CE 20:2

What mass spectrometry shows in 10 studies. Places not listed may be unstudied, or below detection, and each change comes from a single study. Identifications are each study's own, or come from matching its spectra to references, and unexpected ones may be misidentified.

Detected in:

* blood plasma (Homo sapiens) [4 studies]
* Huh7 cells (Homo sapiens) [1 study]
* SH-SY5Y cells (Homo sapiens) [1 study]
* EO771 cells (Mus musculus) [1 study]
* kidney (Mus musculus) [1 study]
* retina (Mus musculus) [1 study]
* bone marrow adipose tissue (Sus scrofa) [1 study]

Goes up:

* kidneys of male C57BL/6J mice | ischemia-reperfusion injury (45 days) vs uninjured, young mice | 6.4x (n=3)
* kidneys of male C57BL/6J mice | ischemia-reperfusion injury (45 days) vs uninjured, aged mice | 13x (n=3)
* kidneys of male C57BL/6J mice | aged (12 months) vs young (8 weeks), both after ischemia-reperfusion injury | 1.9x (n=3)